Title: Serum metabolites in LPS-injured Wistar rats given Xuanbai Chengqi Decoction versus untreated LPS rats (negative-ion LC-MS)

Male Wistar rats received lipopolysaccharide (LPS) into the trachea to model sepsis-associated acute lung injury. One group was also given Xuanbai Chengqi Decoction by mouth, a traditional Chinese multi-herb formula used for lung inflammation whose absorbed constituents include rhubarb anthraquinones such as rhein. Serum was collected 72 hours after LPS and profiled by untargeted LC-MS/MS in negative-ion mode.

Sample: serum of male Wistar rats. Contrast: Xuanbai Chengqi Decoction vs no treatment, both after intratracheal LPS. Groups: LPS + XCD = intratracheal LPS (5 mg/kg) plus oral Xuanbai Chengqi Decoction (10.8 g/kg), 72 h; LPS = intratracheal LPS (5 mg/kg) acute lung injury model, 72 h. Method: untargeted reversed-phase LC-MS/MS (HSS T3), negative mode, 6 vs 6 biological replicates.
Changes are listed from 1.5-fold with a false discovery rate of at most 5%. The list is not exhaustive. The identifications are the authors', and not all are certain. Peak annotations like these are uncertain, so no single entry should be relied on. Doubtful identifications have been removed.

Of 119 compounds tested, 1 was higher and 5 lower in “LPS + XCD” than in “LPS”.

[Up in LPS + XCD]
compound,fold,same_direction_in
N-Acetylvaline,2.3x,6/6

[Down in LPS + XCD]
compound,fold,same_direction_in
Capryloylglycine,2.3x,6/6
Suberic acid,1.7x,6/6
Adrenic acid,1.7x,6/6
Pentadecanoic acid,1.6x,6/6
FA 22:5,1.6x,6/6

Most of the decreases in treated rats are fatty acids, including adrenic acid, a 22:5 fatty acid and pentadecanoic acid, together with suberic acid and capryloylglycine. N-acetylvaline increases. Plant-derived compounds from the orally given decoction can also reach the serum, so some treatment-specific signals may come from the herbs rather than from the host.